Sulfocholic acid

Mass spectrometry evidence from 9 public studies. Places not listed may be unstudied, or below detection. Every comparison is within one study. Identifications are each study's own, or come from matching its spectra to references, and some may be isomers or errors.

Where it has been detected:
cecal contents (Mus musculus) [2 studies]
feces (Felis catus) [1 study]
meconium (Homo sapiens) [1 study]
feces (Homo sapiens) [1 study]
blood serum (Homo sapiens) [1 study]
feces (Mus musculus) [1 study]
cecal content (Rattus norvegicus) [1 study]

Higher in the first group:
podophyllotoxin (20 mg/kg/day) vs control — serum of Sprague-Dawley rats — 2.6-fold (n=7)